Metabolites detected in stems of Piper sarmentosum (positive-ion LC-MS)

Piper sarmentosum is a creeping herb of the pepper family used as food and medicine and known for its amide alkaloids. Stems from four-year-old cultivated plants were freeze-dried, extracted in cold 70% methanol and profiled by untargeted reverse-phase LC-MS/MS in positive-ion mode.

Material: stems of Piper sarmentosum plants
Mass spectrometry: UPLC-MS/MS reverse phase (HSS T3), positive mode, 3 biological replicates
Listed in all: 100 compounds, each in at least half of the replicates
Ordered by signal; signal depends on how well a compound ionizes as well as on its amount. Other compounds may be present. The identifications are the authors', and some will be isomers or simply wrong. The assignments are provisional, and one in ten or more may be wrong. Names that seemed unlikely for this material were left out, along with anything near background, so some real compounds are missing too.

Raffinose
Pheophorbide A
Tryptophan
Moupinamide
Phytosphingosine
LPC 16:0
LPC 18:1
Choline
Adenosine
Pipericine
Coniferyl aldehyde
Trigonelline
LPC 18:3
2'-Deoxyinosine
Asparagine
Tyramine
Tyrosine
Mannose 6-phosphate
Methionine sulfoxide
Leucine
Methionine
MG 18:2
MGDG 18:3_18:3
2-Phenylethanol
N-p-Coumaroyltyramine
Urea
(E)-1-Cinnamoylpyrrolidine
Thymidine
Glycerophosphocholine
Met-Trp
Deoxyadenosine
Pro-Leu
Sphinganine
LPE 16:0
LPE 18:2
3,4,5-Trimethoxycinnamic acid
S-Adenosylmethionine
Met-Tyr
PC 18:2_18:3
gamma-Glu-Ala
Piperlonguminine
FMN
Phosphocholine
Adenine
Ser-Phe
Glutamic acid
Met-Thr
Phenylacetic acid
Glutamine
Guanine
Vanillin
Phe-Gly
Arginine
Nicotinamide
Syringic acid
Ferulic acid
Phe-Leu
(6E)-Piperamide-C7:1
Apigenin
MG 16:0
Cinnamic acid
Pipecolic acid
3,4-Dihydroxybenzaldehyde
Glu-Phe
Tyr-Met
Allantoic acid
Guanosine
Pyroglutamic acid
Sinapic acid
Phe-Pro
Ala-His
Met-Pro
Ser-Leu
PC 18:3_18:3
Thr-Phe
Fumaric acid
PE 18:2_18:2
Histidine
Met-Met
Trp-Ser
Val-Ser
Tyr-Asn
Trp-Gly
Aspartic acid
1-Cinnamoylpiperidine
AMP
Pellitorine
Palmitoleic acid
Sarmentoloside
1-(2,4-Dodecadienoyl)pyrrolidine
gamma-Glu-Cys
Tyr-Val
Quinic acid
2-Hydroxyglutaric acid
Citric acid
Arg-Pro
Trp-His
Pro-Ile
Uracil
PA 16:0_18:2

Raffinose gives the strongest signal, and pheophorbide a ranks second, consistent with green stem tissue. Piper amides such as moupinamide, pipericine, (E)-1-cinnamoylpyrrolidine and piperlonguminine are present, as is the lignin-pathway aldehyde coniferyl aldehyde.